**2-Aminoethylphosphonic acid**

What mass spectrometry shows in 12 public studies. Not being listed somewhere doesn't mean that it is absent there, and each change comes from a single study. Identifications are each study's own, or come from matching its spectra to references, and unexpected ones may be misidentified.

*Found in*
cultured cells (Chaetoceros affinis): 1 study
sperm (Crassostrea gigas): 1 study
oocytes (Crassostrea gigas): 1 study
cultured cells (Gephyrocapsa oceanica): 1 study
feces (Homo sapiens): 1 study
urine (Homo sapiens): 1 study
feces (Mus musculus): 1 study
cecal contents (Mus musculus): 1 study
rumen contents (Ovis aries): 1 study

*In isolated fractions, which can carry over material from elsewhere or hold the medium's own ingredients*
seawater, dissolved metabolites (Plexaura homomalla): 1 study
cultured cells, culture medium (Thalassiosira pseudonana): 1 study
cultured cells, culture medium (Thalassiosira pseudonana with Ruegeria pomeroyi): 1 study
seawater, dissolved fraction (microbial community): 1 study
coral reef seawater, dissolved organic matter (microbial community): 1 study

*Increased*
nitrogen stress vs nutrient replete [cultured cells of the raphidophyte Heterosigma akashiwo CCMP2393]: 2.1x (n=3)